Wounded versus unwounded leaf 13 in Arabidopsis thaliana Col-0 plants with DMSO on leaf 8: untargeted leaf metabolites

In five- to six-week-old Arabidopsis thaliana Col-0 plants, DMSO (the mock solvent for the JAR1 inhibitor jarin-1) was applied to leaf 8. An hour and a half later leaf 13 was crushed twice with tweezers, and leaf 13 was harvested one hour after wounding and compared with leaf 13 of unwounded DMSO-treated plants. Wounding triggers synthesis of jasmonic acid, which JAR1 conjugates to isoleucine to form the active signal JA-Ile. Metabolites were profiled by reverse-phase LC-MS in positive mode and annotated from fragmentation spectra.

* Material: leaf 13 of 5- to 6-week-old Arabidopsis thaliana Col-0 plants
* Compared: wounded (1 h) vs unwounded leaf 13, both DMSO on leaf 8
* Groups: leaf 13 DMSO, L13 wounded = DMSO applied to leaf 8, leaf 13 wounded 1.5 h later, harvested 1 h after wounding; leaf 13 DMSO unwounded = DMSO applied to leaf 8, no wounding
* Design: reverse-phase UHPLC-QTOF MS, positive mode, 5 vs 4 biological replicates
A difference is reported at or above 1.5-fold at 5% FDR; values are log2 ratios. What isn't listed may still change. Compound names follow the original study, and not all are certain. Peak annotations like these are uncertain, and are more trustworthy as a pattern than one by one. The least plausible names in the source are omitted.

Of 31 compounds tested, 1 was higher and none lower in “leaf 13 DMSO, L13 wounded” than in “leaf 13 DMSO unwounded”.

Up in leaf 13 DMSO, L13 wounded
* 7-epi-Jasmonic acid  +1.9, 5/5 agree

A feature annotated as 7-epi-jasmonic acid rises in the wounded leaf, consistent with local jasmonate synthesis at the wound site. The annotation does not distinguish jasmonic acid stereoisomers.